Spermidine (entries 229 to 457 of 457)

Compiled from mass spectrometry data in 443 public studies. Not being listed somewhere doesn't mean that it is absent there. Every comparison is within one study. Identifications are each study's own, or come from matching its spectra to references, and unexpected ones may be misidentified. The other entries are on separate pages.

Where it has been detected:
  ileal contents (Mus musculus): 1 study
  enthesis interstitial fluid (Mus musculus): 1 study
  stomach (Mus musculus): 1 study
  B16 cells (Mus musculus): 1 study
  tumor-associated macrophages (Mus musculus): 1 study
  oral squamous cell carcinoma (Mus musculus): 1 study
  heart left ventricle (Mus musculus): 1 study
  hepatocellular carcinoma (Mus musculus): 1 study
  jejunum (Mus musculus): 1 study
  medial prefrontal cortex (Mus musculus): 1 study
  MSIE cells (Mus musculus): 1 study
  mammary epithelial organoids (Mus musculus): 1 study
  liver tumor (Mus musculus): 1 study
  colorectal tumor (Mus musculus): 1 study
  subcutaneous adipose tissue (Mus musculus): 1 study
  gut contents (Mus musculus): 1 study
  kidney (Mus musculus): 1 study
  NIH-3T3 cells (Mus musculus): 1 study
  lens (Mus musculus): 1 study
  lens fiber cells (Mus musculus): 1 study
  epididymal white adipose tissue (Mus musculus): 1 study
  skeletal muscle (Mus musculus): 1 study
  visceral white adipose tissue (Mus musculus): 1 study
  embryonic stem cells (Mus musculus): 1 study
  prostate (Mus musculus): 1 study
  fetal serum (Mus musculus): 1 study
  induced renal tubular epithelial cells (Mus musculus): 1 study
  mIMCD-3 cells (Mus musculus): 1 study
  striatum (Mus musculus): 1 study
  bone marrow-derived macrophages (Mus musculus): 1 study
  articular cartilage (Mus musculus): 1 study
  bone marrow monocytes (Mus musculus): 1 study
  testis (Mus musculus): 1 study
  leaf (Nicotiana benthamiana): 1 study
  cultured cells (Nostoc sp.): 1 study
  liver (Oncorhynchus mykiss): 1 study
  longissimus dorsi muscle (Oryctolagus cuniculus): 1 study
  abdominal aorta (Oryctolagus cuniculus): 1 study
  seed (Oryza sativa): 1 study
  longissimus dorsi muscle (Ovis aries): 1 study
  feces (Panthera tigris altaica): 1 study
  rhizome (Paris fargesii): 1 study
  rhizome (Paris forrestii): 1 study
  rhizome (Paris polyphylla var. yunnanensis): 1 study
  cultured cells (Pasteurella multocida): 1 study
  mycelium (Penicillium italicum): 1 study
  root (Peucedanum praeruptorum): 1 study
  stem (Peucedanum praeruptorum): 1 study
  leaf (Peucedanum praeruptorum): 1 study
  flower (Peucedanum praeruptorum): 1 study
  fruit (Peucedanum praeruptorum): 1 study
  cultured cells (Phaeodactylum tricornutum): 1 study
  hemolymph (Plagiodera versicolora): 1 study
  leaf (Populus deltoides): 1 study
  phloem (Populus tremula): 1 study
  cambium (Populus tremula): 1 study
  expanding xylem (Populus tremula): 1 study
  mature xylem (Populus tremula): 1 study
  cultured cells (Proteus mirabilis): 1 study
  cultured cells (Pseudomonas umsongensis): 1 study
  brain (Rattus norvegicus): 1 study
  esophagus (Rattus norvegicus): 1 study
  kidney (Rattus norvegicus): 1 study
  intestinal contents (Rattus norvegicus): 1 study
  hepatocytes (Rattus norvegicus): 1 study
  liver (Rattus norvegicus): 1 study
  NRK-49F cells (Rattus norvegicus): 1 study
  callus (Rhododendron bailiense): 1 study
  midgut (Sesamia inferens): 1 study
  liver (Silurus meridionalis): 1 study
  intestinal contents (Siniperca chuatsi): 1 study
  leaf (Solanum lycopersicum): 1 study
  fruit (Solanum lycopersicum): 1 study
  ovary (Solanum lycopersicum): 1 study
  tuber (Solanum tuberosum): 1 study
  cultured cells (Streptococcus pneumoniae): 1 study
  embryo (Strongylocentrotus purpuratus): 1 study
  immature Sertoli cells (Sus scrofa): 1 study
  cecal content (Sus scrofa): 1 study
  colon contents (Sus scrofa): 1 study
  jejunum (Sus scrofa): 1 study
  liver (Sus scrofa): 1 study
  heart (Sus scrofa): 1 study
  ileum (Sus scrofa): 1 study
  feces (Taeniopygia guttata): 1 study
  pupa (Telenomus remus): 1 study
  cultured cells (Thalassiosira pseudonana): 1 study
  feces (Trachemys scripta elegans): 1 study
  spike (Triticum aestivum): 1 study
  leaf (Triticum aestivum): 1 study
  bloodstream form (Trypanosoma brucei): 1 study
  mycelium (Verticillium dahliae): 1 study
  leaf (Zea mays): 1 study
  soil (microbial community): 1 study
  compost (microbial community): 1 study
  aerobic granular sludge (microbial community): 1 study
  cultured cells (microbial community): 1 study
  enrichment culture (microbial community): 1 study
  supragingival dental plaque (microbial community with Homo sapiens): 1 study
  stinky tofu brine (microbial community with Glycine max): 1 study
  lake water (microbial community): 1 study
  hindgut (microbial community with Bombus terrestris): 1 study

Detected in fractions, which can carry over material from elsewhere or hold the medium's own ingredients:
  cultured cells, culture medium (Escherichia coli): 2 studies
  cultured cells, culture medium (Acinetobacter lwoffii): 1 study
  cell suspension culture, soluble fraction (Arabidopsis thaliana): 1 study
  leaf surface, surface wash (Arabidopsis thaliana): 1 study
  cultured cells, culture medium (Aspergillus fumigatus): 1 study
  root exudates (Brassica rapa): 1 study
  cultured cells, culture medium (Coscinodiscus radiatus with Marinobacter sp. CS1): 1 study
  cultured cells, extracellular vesicles (Coscinodiscus radiatus): 1 study
  flower, culture medium (Dendrobium officinale): 1 study
  cultured cells, culture medium (Enterococcus faecalis): 1 study
  cultured cells, cell extract (Escherichia coli): 1 study
  cell lysate, cell extract (Escherichia coli): 1 study
  PANC-1 cells, culture medium (Homo sapiens): 1 study
  Ect1/E6E7 cells, culture medium (Homo sapiens): 1 study
  Ect1/E6E7 cells, culture medium (Homo sapiens with Acinetobacter lwoffii): 1 study
  urine, extracellular vesicles (Homo sapiens): 1 study
  Ect1/E6E7 cells, culture medium (Homo sapiens with Gardnerella vaginalis): 1 study
  End1/E6E7 cells, culture medium (Homo sapiens with Gardnerella vaginalis): 1 study
  VK2/E6E7 cells, culture medium (Homo sapiens with Gardnerella vaginalis): 1 study
  adipocytes, culture medium (Homo sapiens): 1 study
  gastric cancer organoids, culture medium (Homo sapiens): 1 study
  leaf, apoplast (Hordeum vulgare): 1 study
  leaf, apoplast (Hordeum vulgare with Xanthomonas translucens): 1 study
  cultured cells, culture medium (Klebsiella aerogenes): 1 study
  cultured cells, culture medium (Lacticaseibacillus rhamnosus): 1 study
  bone marrow, blood plasma (Macaca mulatta with Plasmodium knowlesi): 1 study
  cultured cells, culture medium (Micromonas pusilla): 1 study
  cultured cells, culture medium (Morganella morganii): 1 study
  cultured cells, culture medium (Myxococcus xanthus): 1 study
  cultured cells, culture medium (Proteus mirabilis): 1 study
  cultured cells, culture medium (Providencia stuartii): 1 study
  cultured cells, culture medium (Saccharomyces cerevisiae): 1 study
  cultured cells, culture medium (Staphylococcus saprophyticus): 1 study
  cultured cells, culture medium (Weissella confusa): 1 study
  seawater, dissolved fraction (microbial community): 1 study
  synthetic bacterial community culture, culture medium (microbial community): 1 study
  gut microbiome culture, culture medium (microbial community): 1 study
  coral reef seawater, dissolved fraction (microbial community): 1 study

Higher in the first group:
  knee articular cartilage of wild-type male mice; 18-month-old vs 2-month-old: 1.6-fold (n=6)
  serum of C57BL/6 mice; cholecystectomy vs sham operation, 6 weeks after surgery: 2.4-fold (n=6)
  serum of male C57BL/6 mice; intratracheal LPS (8 h) vs saline: 1.6-fold (n=5)
  human Calu-3 lung adenocarcinoma cells; SARS-CoV-2 (24 h) vs mock: 3-fold (n=4)
  human Calu-3 lung adenocarcinoma cells; 10 µM niclosamide vs DMSO vehicle, both SARS-CoV-2-infected (24 h): 1.7-fold (n=4)
  human Calu-3 lung adenocarcinoma cells; 100 µM spermine vs medium alone, both SARS-CoV-2-infected (24 h): 2.3-fold (n=4)
  cultured cells of the haptophyte Prymnesium (Chrysochromulina) polylepis CCMP1757; nitrogen stress vs nutrient replete: 2.7-fold (n=3)
  cells of the diatom Coscinodiscus radiatus RCC 7277 (intracellular metabolites); old vs young cells, both in control medium for 3 days: 4.4-fold (n=5)
  BHI culture supernatant of Parabacteroides distasonis NSP007; live P. distasonis culture vs heat-killed inoculum (24 h in BHI): 1.9-fold (n=3)
  feces of mice; non-absorbable antibiotics vs saline, both after total lung irradiation: 2.2-fold (n=6)
  mature unmilled grains of Asian rice (Oryza sativa) varieties; red rice varieties vs brown rice varieties: 9.2-fold (n=4)
  intestinal contents of male C57BL/6J mice; 24 h fasting vs ad libitum feeding: 3.7-fold (n=5)
  rosette leaves of soil-grown Arabidopsis thaliana Col-0 plants; stepwise salt acclimation to 75 mM NaCl vs no salt: 2.2-fold (n=6)
  leaves of 2-month-old greenhouse-grown Amaranthus caudatus plants; cultivar Emerald Tassels vs Coral Fountain: 1.6-fold (n=3)
  quadriceps muscle of adult male C57BL/6NTac mice; clenbuterol (5 days) vs regular water, both overnight fasted: 1.8-fold (n=7)
  quadriceps muscle of adult male C57BL/6NTac mice; clenbuterol (5 days) vs regular water, both 30 min after i.p. glucose: 2.7-fold (n=7)
  quadriceps muscle of adult male C57BL/6NTac mice; clenbuterol (5 days) vs regular water, both 60 min after i.p. glucose: 2.9-fold (n=7)
  mouse RAW 264.7 macrophage cells; AOAA (250 µM, 24 h) vs untreated, both infected with H. pylori: 1.6-fold (n=6)
  shoots of Lotus burttii B303 plants; NaCl up to 150 mM vs no added salt: 1.7-fold (n=6)
  shoots of Lotus filicaulis plants; gradual NaCl up to 150 mM vs no added salt: 2.8-fold (n=6)
  shoots of Lotus japonicus MG-20 plants; gradual NaCl up to 150 mM vs no added salt: 2.2-fold (n=6)
  skin biopsies from the lower leg of older human adults; acute wound edge day 1 vs unwounded skin: 1.6-fold (n=13)
  skin biopsies from the lower leg of older human adults; acute wound edge day 7 vs unwounded skin: 2.1-fold (n=13)
  skin biopsies from the lower leg of older human adults; chronic venous ulcer edge vs unwounded skin: 3.8-fold (n=9)
  culture supernatant of human THP-1 monocytic cells; live G. vaginalis vs untreated: 13-fold (n=3)
  culture supernatant of human VK2/E6E7 vaginal epithelial cells; live G. vaginalis (24 h) vs untreated: 7.6-fold (n=3)
  sterile-filtered whey from cow milk fermented 72 h by Lactococcus lactis; Acetobacter fabarum growth (72 h) vs mock incubation (72 h): 150-fold (n=3)
  whole young adult Caenorhabditis elegans; sin-3 mutant vs wild type: 3.7-fold (n=7)

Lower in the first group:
  mouse B16 melanoma cells; DFMO vs untreated: 370-fold (n=7)
  venous blood serum of healthy adult men; after maximal exercise vs at rest, untrained men: 2.7-fold (n=7)
  venous blood serum of healthy adult men; after maximal exercise vs at rest, endurance athletes: 2.2-fold (n=11)
  venous blood serum of healthy adult men; after maximal exercise vs at rest, natural bodybuilders: 2.3-fold (n=9)
  venous blood serum of healthy adult men; after maximal exercise vs at rest, sprinters: 2.6-fold (n=8)
  portal vein serum of mice with western diet-induced MASH; constant light vs normal light, both on a Western diet: 2.3-fold (n=6)
  brain of rats; middle cerebral artery occlusion stroke vs sham surgery: 3.3-fold (n=6)
  cecal content of 7-week-old female C57BL/6 mice; Charles River (hyperparasitemia-susceptible) vs Jackson (resistant) vendor mice: 2.5-fold (n=6)
  colorectal tumours of AOM/DSS-treated female C57BL/6J mice; Peptostreptococcus stomatis vs no bacterial intervention: 1.7-fold (n=3)
  colorectal tumours of AOM/DSS-treated female C57BL/6J mice; Faecalibacterium prausnitzii plus Peptostreptococcus stomatis vs no bacterial intervention: 1.5-fold (n=3)
  colonies of Bacillus siamensis BT-9-1 grown on YM agar; saline-alkali stress (pH 8.5, 0.5% NaCl) vs normal medium: 9.7-fold (n=3)
  culture supernatant of Saccharomyces cerevisiae F23 vs culture supernatant of Weissella confusa AR1038 grown in YPDM, filter-sterilized; after vs before S. cerevisiae F23 cultivation in Weissella-conditioned medium: 28-fold (n=3)
  cultured cells of the raphidophyte Heterosigma akashiwo CCMP2393; nitrogen stress vs nutrient replete: 3.3-fold (n=3)
  Streptococcus pneumoniae D39 cells grown in chemically defined medium; spxB mutant vs wild type: 3.2-fold (n=6)
  Streptococcus pneumoniae D39 cells grown in chemically defined medium; spxB lctO double mutant vs wild type: 2.2-fold (n=6)
  cells of the diatom Coscinodiscus radiatus RCC 7277 (intracellular metabolites); Mameliella sp. CS4 filtrate vs control medium, young cells: 1.6-fold (n=5)
  culture medium of human ECT1/E6E7 cervical epithelial cells co-cultured with Acinetobacter lwoffii vs culture medium of Acinetobacter lwoffii; co-culture with ECT1/E6E7 cells vs A. lwoffii alone (30 h): 4.4-fold (n=4)
  faeces of 8-week-old male C57BL/6 mice; antibiotic cocktail (3 days) vs untreated: 2.5-fold (n=38)
  mature unmilled grains of Asian rice (Oryza sativa) varieties; black rice varieties vs red rice varieties: 2.6-fold (n=24)
  dehusked grain of Hassawi red rice (Oryza sativa); hd4 mutant vs wild type: 3.4-fold (n=3)
  dehusked grain of Hassawi red rice (Oryza sativa); multiplex Hd2/Hd4/Hd5/GS3/GN1a/Sd1 mutant vs wild type: 6.7-fold (n=3)
  human HSC-3 oral squamous cell carcinoma cells; glucose deprivation (14 h) vs high glucose: 2.4-fold (n=5)
  kidney of Sprague-Dawley rats; podophyllotoxin (20 mg/kg/day) vs control: 1.7-fold (n=7)
  phytoplankton from Lake Taihu surface water collected with a 20 µm net; noon (12:00) vs night (2:00) sampling: 4.3-fold (n=4)
  leaves of 2-month-old greenhouse-grown Amaranthus cruentus plants; cultivar Hopi Red Dye vs Golden Giant: 1.9-fold (n=3)
  leaves of field-grown Vitis vinifera 'Malvasia Fina' vines; esca scorched vs chlorotic leaves: 1.9-fold (n=6)
  liver of C57BL/6 mice; postnatal day 56 vs postnatal day 21, vehicle-treated: 1.7-fold (n=6)
  3D organoids grown from primary mammary epithelial cells of TetO-cMYC/TetO-Neu/MMTV-rtTA mice; tumor (oncogenes induced) vs normal (never induced): 2-fold (n=13)
  medial prefrontal cortex of adult male C57BL/6J mice; sodium butyrate (5 g/L, 1 week) vs untreated, both Scgn knockout: 1.5-fold (n=6)
  immortalized mouse small intestinal epithelial (MSIE) cells; 2 mM butyrate (2 days) vs untreated: 14-fold (n=4)
  pupae of the egg parasitoid Telenomus remus dissected from Spodoptera frugiperda host eggs; 2 °C vs 26 °C for 4 h: 1.8-fold (n=6)
  polar metabolite extracts of mouse RAW 264.7 macrophage cells; LPS (100 ng/ml, 24 h) vs untreated: 1.9-fold (n=3)
  roots of Peucedanum praeruptorum plants; flowering vs vegetative stage (root): 4-fold (n=3)
  roots of Peucedanum praeruptorum plants; fruiting vs vegetative stage (root): 4.1-fold (n=3)
  developing grains of field-grown Oryza sativa; 10 vs 7 days after flowering, cultivar 9311: 10-fold (n=4)
  developing grains of field-grown Oryza sativa; 10 vs 7 days after flowering, cultivar Nipponbare: 18-fold (n=4)
  developing grains of field-grown Oryza sativa; 10 vs 7 days after flowering, cultivar Nongken 58: 3.4-fold (n=4)
  developing grains of field-grown Oryza sativa; 14 vs 10 days after flowering, cultivar Nongken 58: 5.8-fold (n=4)
  developing grains of field-grown Oryza sativa; 10 vs 7 days after flowering, cultivar Qingfengai: 99-fold (n=4)
  whole 11-day-old Arabidopsis thaliana seedlings grown on agar plates; 200 mM NaCl (24 h) vs no NaCl, wild type: 2-fold (n=3)
  whole 11-day-old Arabidopsis thaliana seedlings grown on agar plates; ahp2,3,5 triple mutant vs wild type, without NaCl: 2.4-fold (n=3)
  whole 11-day-old Arabidopsis thaliana seedlings grown on agar plates; arr1,10,12 triple mutant vs wild type, without NaCl: 3.4-fold (n=3)
  shoots of Lotus filicaulis plants; NaCl up to 150 mM vs no added salt: 1.7-fold (n=6)
  shoots of 4-week-old soil-grown Arabidopsis thaliana plants; 6 days of water withholding vs well watered, wild type: 1.5-fold (n=5)
  shoots of 4-week-old soil-grown Arabidopsis thaliana plants; 6 days of water withholding vs well watered, bri1 bak1 brl1 brl3 quadruple mutant: 2.2-fold (n=5)
  shoots of 28-day-old soil-grown Lotus japonicus Gifu plants; stepwise NaCl to 150 mM vs no salt: 1.7-fold (n=7)
  shoots of 28-day-old soil-grown Lotus japonicus Gifu plants; gradual acclimation to 100 mM NaCl vs no salt: 1.6-fold (n=7)
  shoots of soil-grown Lotus japonicus Gifu plants at 28 days; NaCl stepwise to 150 mM vs no salt: 7-fold (n=6)
  treated spikelets with rachis from flowering ears of Triticum aestivum; deoxynivalenol vs water mock at 12 h, cultivar Remus: 1.7-fold (n=5)
  treated spikelets with rachis from flowering ears of Triticum aestivum; deoxynivalenol vs water mock at 24 h, cultivar Remus: 1.8-fold (n=5)
  treated spikelets with rachis from flowering ears of Triticum aestivum; deoxynivalenol vs water mock at 12 h, near-isogenic line C1: 1.9-fold (n=5)
  treated spikelets with rachis from flowering ears of Triticum aestivum; deoxynivalenol vs water mock at 12 h, near-isogenic line C3: 1.6-fold (n=5)
  treated spikelets with rachis from flowering ears of Triticum aestivum; deoxynivalenol vs water mock at 24 h, near-isogenic line C3: 1.7-fold (n=5)
  Changsha stinky tofu fermentation brine; 15 days vs 0 days of fermentation: 2.3-fold (n=6)
  tubers of 'Tiegun' yam (Dioscorea polystachya); 180 vs 90 days after planting: 1.6-fold (n=6)

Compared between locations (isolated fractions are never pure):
  Macaca mulatta; bone marrow plasma vs blood plasma, time point 1: 8-fold higher (n=4)
  plasma from macaques inoculated with Plasmodium knowlesi sporozoites; bone marrow plasma vs peripheral blood plasma: 7.3-fold higher (n=47)
  Mus musculus; colonic vs duodenal contents, control mice: 2.1-fold higher (n=6)
  Camellia lanceoleosa; flower vs leaf: 4.4-fold higher (n=3)
  Populus deltoides; phloem vs leaf, untreated trees: 32-fold lower (n=3)
  Ephedra monosperma; stem vs bract, third developmental stage: 1.6-fold lower (n=3)